Midday versus night polar metabolites in a Yellowstone hot spring microbial mat

Cores of the top 5 mm of a chlorophototrophic microbial mat from Mushroom Spring, Yellowstone, taken at 13:30 h in full light were compared with cores taken at 01:00 h in darkness. By day the surface of the mat is oxygenated by Synechococcus photosynthesis. At night it turns anoxic, and the community switches to fermentation and to drawing on stored carbon. Polar metabolites were measured by untargeted GC-MS after silylation.

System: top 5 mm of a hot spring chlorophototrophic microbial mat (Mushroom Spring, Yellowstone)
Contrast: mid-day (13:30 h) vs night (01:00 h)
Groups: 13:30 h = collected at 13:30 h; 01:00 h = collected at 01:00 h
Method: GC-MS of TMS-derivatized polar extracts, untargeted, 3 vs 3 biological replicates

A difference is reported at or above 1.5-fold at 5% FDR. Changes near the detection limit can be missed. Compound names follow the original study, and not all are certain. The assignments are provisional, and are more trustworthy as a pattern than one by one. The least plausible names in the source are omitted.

Of 53 compounds tested, 5 were higher and 9 lower in “13:30 h” than in “01:00 h”.

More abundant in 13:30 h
Citric acid: 4-fold, q=0.002; Glycerol 3-phosphate: 2-fold, q=0.05; Glycolic acid: 1.8-fold, q=0.03; Glutamine: 1.7-fold, q=0.03; Homoserine: 1.7-fold, q=0.03.

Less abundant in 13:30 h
3-Hydroxyvaleric acid: 22-fold, q=0.002; Glucopyranose: 2.3-fold, q=0.006; 3-Hydroxybutyric acid: 2.2-fold, q=0.02; Ribose: 2.2-fold, q=0.02; Hypoxanthine: 2.2-fold, q=0.03; Uracil: 2-fold, q=0.02; Adenine: 1.7-fold, q=0.03; Ornithine: 1.7-fold, q=0.03; Trehalose: 1.5-fold, q=0.03.

At midday the mat holds more glycolic acid, which forms when the CO2-fixing enzyme RuBisCO reacts with oxygen, and more citric acid. At night it holds more 3-hydroxyvaleric and 3-hydroxybutyric acid, the building blocks of polyhydroxyalkanoate storage polymers, along with nucleobases and ribose.